**PS 38:4**

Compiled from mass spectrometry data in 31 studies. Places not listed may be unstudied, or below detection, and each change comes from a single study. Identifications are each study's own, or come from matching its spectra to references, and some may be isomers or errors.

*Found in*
• liver (Mus musculus) [3 studies]
• heart (Mus musculus) [2 studies]
• skin (Anas platyrhynchos) [1 study]
• young adult (Caenorhabditis elegans) [1 study]
• CHO-K1 cells (Cricetulus griseus) [1 study]
• blood plasma (Gadus morhua) [1 study]
• foreskin fibroblasts (Homo sapiens) [1 study]
• skeletal muscle (Homo sapiens) [1 study]
• iPSC-derived brain organoids (Homo sapiens) [1 study]
• heart left ventricle (Homo sapiens) [1 study]
• urine (Homo sapiens) [1 study]
• N/TERT-1 cells (Homo sapiens) [1 study]
• colorectal cancer organoids (Homo sapiens) [1 study]
• blood plasma (Homo sapiens) [1 study]
• HepG2 cells (Homo sapiens) [1 study]
• esophageal squamous cell carcinoma cells (Homo sapiens) [1 study]
• brain organoids (Homo sapiens) [1 study]
• OVCAR-8 cells (Homo sapiens) [1 study]
• sperm (Mus musculus) [1 study]
• gastrocnemius muscle (Mus musculus) [1 study]
• C2C12 cells (Mus musculus) [1 study]
• hepatocytes (Mus musculus) [1 study]
• inner ear (Mus musculus) [1 study]
• brown adipose tissue (Mus musculus) [1 study]
• cerebral cortex (Mus musculus) [1 study]
• alveolar macrophages (Mus musculus) [1 study]
• ovary (Mytilus edulis) [1 study]
• testis (Mytilus edulis) [1 study]

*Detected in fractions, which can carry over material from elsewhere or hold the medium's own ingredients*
• BV-2 cells, culture medium (Mus musculus) [1 study]
• hepatocytes, lipid droplets (Mus musculus) [1 study]

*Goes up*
• mouse C2C12 cells | Scd1 knockout vs wild type, both differentiated for 96 h | 1.5-fold (n=3)

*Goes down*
• liver of male C57BL/6J mice | carbon tetrachloride-induced acute liver injury vs olive oil control | 1.8-fold (n=7)

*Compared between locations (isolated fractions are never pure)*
• Mytilus edulis | ovary vs testis | 38-fold lower (n=43)